## Metabolites detected in effluent medium from untreated human Caco-2 spheroids on an organ-on-a-chip (positive ion mode)

Caco-2 is a human colorectal adenocarcinoma line that takes on features of small-intestinal enterocytes. Here the cells were grown as three-dimensional spheroids inside a microfluidic organ-on-a-chip, and the medium flowing out of the chip was collected for untargeted LC-MS. This page covers chips left unexposed, which serve as the reference for chips treated with 20 nm polystyrene nanoplastics.

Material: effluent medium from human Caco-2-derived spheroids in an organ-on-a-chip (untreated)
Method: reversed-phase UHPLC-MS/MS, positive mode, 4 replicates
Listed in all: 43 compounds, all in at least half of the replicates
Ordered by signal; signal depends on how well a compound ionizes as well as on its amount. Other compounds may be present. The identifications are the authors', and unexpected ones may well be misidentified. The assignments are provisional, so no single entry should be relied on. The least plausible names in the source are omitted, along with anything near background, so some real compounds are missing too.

| Rank | Name |
| --- | --- |
| 1 | Leucine |
| 2 | Valine |
| 3 | Tyrosine |
| 4 | Tryptophan |
| 5 | Creatine |
| 6 | Ala-Gln |
| 7 | Nicotinamide |
| 8 | Pantothenic acid |
| 9 | Proline |
| 10 | Carnitine |
| 11 | Histidine |
| 12 | N-Acetylalanine |
| 13 | Lysine |
| 14 | gamma-Glu-Val |
| 15 | Pro-Gln |
| 16 | Pyridoxine |
| 17 | Folic acid |
| 18 | Gly-Leu |
| 19 | gamma-Glu-Leu |
| 20 | Citrulline |
| 21 | 1-Methyladenosine |
| 22 | Pro-Ile |
| 23 | Gly-Arg |
| 24 | Kynurenine |
| 25 | gamma-Glu-Phe |
| 26 | Gly-Val |
| 27 | 5'-Methylthioadenosine |
| 28 | Ile-Ser |
| 29 | Gln-Ile |
| 30 | Leu-Ala |
| 31 | Ornithine |
| 32 | Cytosine |
| 33 | Adenosine |
| 34 | Gln-Leu |
| 35 | Ile-Glu |
| 36 | Phe-Leu |
| 37 | Glu-Ala |
| 38 | Hypoxanthine |
| 39 | Phe-Val |
| 40 | N6-Acetyllysine |
| 41 | Ile-Gln |
| 42 | Gln-Phe |
| 43 | Putrescine |

The highest signals are amino acids such as leucine, valine, tyrosine and tryptophan, alongside the stable glutamine dipeptide Ala-Gln and vitamins such as nicotinamide, pantothenic acid, pyridoxine and folic acid, which are typical ingredients of culture medium. The effluent therefore mostly reflects the medium, with cell-derived products such as 5'-methylthioadenosine, hypoxanthine and kynurenine at lower signal.